PE O-36:1

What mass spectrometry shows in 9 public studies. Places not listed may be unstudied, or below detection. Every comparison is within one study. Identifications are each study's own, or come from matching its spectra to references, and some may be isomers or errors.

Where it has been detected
  young adult (Caenorhabditis elegans) | 1 study
  CHO-K1 cells (Cricetulus griseus) | 1 study
  blood serum (Homo sapiens) | 1 study
  brain organoids (Homo sapiens) | 1 study
  OVCAR-8 cells (Homo sapiens) | 1 study
  heart (Mus musculus) | 1 study
  renal proximal tubule cells (Mus musculus) | 1 study
  brown adipose tissue (Mus musculus) | 1 study
  skeletal muscle satellite cells (Ovis aries) | 1 study

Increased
  cultured skeletal muscle satellite cells isolated from longissimus dorsi of 1-day-old Hu sheep | insulin adipogenic induction vs uninduced | 3.9x (n=6)

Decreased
  heart of mice | nicotinamide riboside chow (8 weeks) vs control chow, Taz knockout | 1.7x (n=6)
  human OVCAR-8 ovarian carcinoma cells | MMD knockout vs non-targeting control | 1.7x (n=3)